# TG 52:7

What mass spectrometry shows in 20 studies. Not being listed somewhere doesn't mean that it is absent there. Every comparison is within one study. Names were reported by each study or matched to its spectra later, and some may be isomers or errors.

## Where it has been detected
blood plasma (Homo sapiens)	3 studies
seedling (Arabidopsis thaliana)	1 study
young adult (Caenorhabditis elegans)	1 study
cultured cells (Chaetoceros tenuissimus)	1 study
seed (Chenopodium album)	1 study
seed (Chenopodium formosanum)	1 study
seed (Chenopodium quinoa)	1 study
blood plasma (Gadus morhua)	1 study
Huh7 cells (Homo sapiens)	1 study
heart left ventricle (Homo sapiens)	1 study
breast milk (Homo sapiens)	1 study
esophageal squamous cell carcinoma cells (Homo sapiens)	1 study
OVCAR-8 cells (Homo sapiens)	1 study
monocyte-derived macrophages (Homo sapiens with Mycobacterium tuberculosis)	1 study
heart (Mus musculus)	1 study
brown adipose tissue (Mus musculus)	1 study
ovary (Mytilus edulis)	1 study
testis (Mytilus edulis)	1 study
leaf (Solanum lycopersicum)	1 study
ocean water column (microbial community)	1 study

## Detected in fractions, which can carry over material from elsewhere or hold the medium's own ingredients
liver, microsomes (Gadus morhua)	1 study

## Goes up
HSV-1 infection (18 h) vs mock [GM-CSF bone marrow-derived dendritic cells from C57BL/6J mice]: 3.6x (n=5)
Taz knockout vs wild type, both on control chow [heart of mice]: 5.2x (n=6)
200 mM NaCl (24 h) vs no NaCl, wild type [whole 11-day-old Arabidopsis thaliana seedlings grown on agar plates]: 3.1x (n=5)
ahp2,3,5 triple mutant vs wild type, without NaCl [whole 11-day-old Arabidopsis thaliana seedlings grown on agar plates]: 3.6x (n=5)
arr1,10,12 triple mutant vs wild type, without NaCl [whole 11-day-old Arabidopsis thaliana seedlings grown on agar plates]: 2.9x (n=5)
ahp2,3,5 triple mutant vs wild type, both 200 mM NaCl for 24 h [whole 11-day-old Arabidopsis thaliana seedlings grown on agar plates]: 2.4x (n=5)
arr1,10,12 triple mutant vs wild type, both 200 mM NaCl for 24 h [whole 11-day-old Arabidopsis thaliana seedlings grown on agar plates]: 2.9x (n=5)

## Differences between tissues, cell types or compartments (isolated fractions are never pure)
ovary vs testis [Mytilus edulis]: 8.8x higher (n=43)